**Glu-Asn**

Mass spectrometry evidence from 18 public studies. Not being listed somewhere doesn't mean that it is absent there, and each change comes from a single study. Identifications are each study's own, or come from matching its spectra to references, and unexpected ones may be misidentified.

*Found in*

  feces (Homo sapiens) — 2 studies
  intestinal contents (Acrossocheilus fasciatus) — 1 study
  cultured cells (Bacillus siamensis) — 1 study
  whole larva (Bombyx mori) — 1 study
  leaf (Camellia sinensis) — 1 study
  pistil (Clematis) — 1 study
  liver (Eleutheronema tetradactylum) — 1 study
  brain (Eleutheronema tetradactylum) — 1 study
  cultured cells (Helicobacter pylori) — 1 study
  cecal contents (Mus musculus) — 1 study
  feces (Mus musculus) — 1 study
  colon (Mus musculus) — 1 study
  colon contents (Mus musculus) — 1 study
  rhizome (Paris polyphylla) — 1 study
  intestinal contents (Siniperca chuatsi) — 1 study

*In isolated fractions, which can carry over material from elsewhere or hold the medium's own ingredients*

  cultured cells, culture medium (Pseudarthrobacter oxydans) — 1 study
  synthetic bacterial community culture, culture medium (microbial community) — 1 study